HexCer 18:1;O2/18:0

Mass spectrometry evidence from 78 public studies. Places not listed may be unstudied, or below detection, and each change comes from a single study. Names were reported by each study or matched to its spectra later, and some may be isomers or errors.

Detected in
blood plasma (Homo sapiens) — 11 studies
blood serum (Mus musculus) — 7 studies
blood serum (Homo sapiens) — 6 studies
brain (Mus musculus) — 4 studies
breast milk (Homo sapiens) — 3 studies
feces (Homo sapiens) — 3 studies
liver (Mus musculus) — 3 studies
gastrocnemius muscle (Mus musculus) — 2 studies
striatum (Mus musculus) — 2 studies
blood plasma (Mus musculus) — 2 studies
cerebral cortex (Mus musculus) — 2 studies
feces (Felis catus) — 1 study
HEK293 cells (Homo sapiens) — 1 study
HEK293T cells (Homo sapiens) — 1 study
HCT116 cells (Homo sapiens) — 1 study
iPSC-derived brain organoids (Homo sapiens) — 1 study
colorectal tumor (Homo sapiens) — 1 study
NCI-H460 cells (Homo sapiens) — 1 study
seminal plasma (Homo sapiens) — 1 study
N/TERT-1 cells (Homo sapiens) — 1 study
bronchial epithelial lining fluid (Homo sapiens) — 1 study
sputum (Homo sapiens) — 1 study
Ramos cells (Homo sapiens) — 1 study
PC-3M cells (Homo sapiens) — 1 study
patient-derived xenograft tumor (Homo sapiens with Mus musculus) — 1 study
breast tumor (Homo sapiens) — 1 study
meconium (Homo sapiens) — 1 study
MCF-7 cells (Homo sapiens) — 1 study
MDA-MB-231 cells (Homo sapiens) — 1 study
glioblastoma xenograft (Homo sapiens with Mus musculus) — 1 study
OVCAR-8 cells (Homo sapiens) — 1 study
corpus callosum (Homo sapiens) — 1 study
pancreas (Homo sapiens) — 1 study
Panc 10.05 cells (Homo sapiens) — 1 study
EO771 cells (Mus musculus) — 1 study
skin wound (Mus musculus) — 1 study
skin (Mus musculus) — 1 study
MSIE cells (Mus musculus) — 1 study
C2C12 cells (Mus musculus) — 1 study
hepatocytes (Mus musculus) — 1 study
milk (Mus musculus) — 1 study
skeletal muscle (Mus musculus) — 1 study
CD8-positive T cells (Mus musculus) — 1 study
embryonic stem cells (Mus musculus) — 1 study
placenta (Mus musculus) — 1 study
fetal serum (Mus musculus) — 1 study
kidney (Mus musculus) — 1 study
embryonic fibroblasts (Mus musculus) — 1 study
bone marrow-derived megakaryocytes (Mus musculus) — 1 study
colon contents (Mus musculus) — 1 study
colon contents (Mus musculus with Trichinella spiralis) — 1 study
heart (Mus musculus) — 1 study
hippocampus (Mus musculus) — 1 study
quadriceps muscle (Mus musculus) — 1 study
blood serum (Rattus norvegicus) — 1 study
liver (Sus scrofa) — 1 study
blubber (Tursiops truncatus) — 1 study

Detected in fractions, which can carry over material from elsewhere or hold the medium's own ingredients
Huh7 cells, Golgi apparatus (Homo sapiens) — 1 study
BV-2 cells, culture medium (Mus musculus) — 1 study

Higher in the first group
high-fat diet vs control diet, both wild type, in blood serum of 24-week-old FVB mice: 7-fold (n=6)
Trichinella spiralis infection (8 dpi) vs uninfected, in colon contents of male C57BL/6 mice: 5.9-fold (n=6)
ErbB2 knock-in plus ERRα knockout vs wild type, in hearts of 15-week-old male FVB mice: 1.7-fold (n=8)
ErbB2 knock-in plus ERRα knockout vs ErbB2 knock-in alone, in hearts of 15-week-old male FVB mice: 2.1-fold (n=8)
SGMS1 knockout vs wild type, in human Huh7 hepatoma cells: 1.6-fold (n=6)
SGMS1 knockout vs wild type, in Golgi fractions isolated from human Huh7 hepatoma cells: 3.6-fold (n=5)
ischemia-reperfusion injury (45 days) vs uninjured, young mice, in kidneys of male C57BL/6J mice: 5.1-fold (n=3)
ischemia-reperfusion injury (45 days) vs uninjured, aged mice, in kidneys of male C57BL/6J mice: 9.6-fold (n=3)
aged (12 months) vs young (8 weeks), both after ischemia-reperfusion injury, in kidneys of male C57BL/6J mice: 2.1-fold (n=3)
postnatal day 3 vs embryonic day 18, in lenses of wild-type C57BL/6J mice: 1.8-fold (n=4)
gonadectomy vs sham operation in males, both vehicle-treated, in liver of mice: 2.3-fold (n=5)
female vs male, both XY sex chromosomes, in liver of mice: 5.5-fold (n=11)
female vs male, both XX sex chromosomes, in liver of mice: 6.5-fold (n=10)
KMT9α siRNA knockdown vs control siRNA (72 h), in human PC-3M prostate cancer cells: 2.2-fold (n=6)

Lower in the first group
calorie restriction (fasted overnight) vs ad libitum feeding (not fasted), in blood serum of 87-week-old female C57BL/6J mice: 2.7-fold (n=8)
calorie restriction in two meals (fasted overnight) vs ad libitum feeding (not fasted), in blood serum of 87-week-old female C57BL/6J mice: 2.1-fold (n=8)
postnatal day 56 vs postnatal day 21, vehicle-treated, in mid-brain segment including basal ganglia of C57BL/6 mice: 1.8-fold (n=6)
postnatal day 56 vs postnatal day 21, vehicle-treated, in liver of C57BL/6 mice: 2.3-fold (n=6)
2 mM butyrate (2 days) vs untreated, in immortalized mouse small intestinal epithelial (MSIE) cells: 2.9-fold (n=4)